CE 20:0

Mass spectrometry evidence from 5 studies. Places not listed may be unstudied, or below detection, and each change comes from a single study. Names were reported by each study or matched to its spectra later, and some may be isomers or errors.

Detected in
- blood plasma (Homo sapiens); 2 studies
- blood serum (Homo sapiens); 1 study
- EO771 cells (Mus musculus); 1 study
- blubber (Tursiops truncatus); 1 study

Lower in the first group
- serum of hospitalized COVID-19 patients; moderate vs mild COVID-19: 2-fold (n=16)
- mouse EO771 breast cancer cells; palmitoleic acid (5 µM, 2 days) vs DMSO: 1.7-fold (n=3)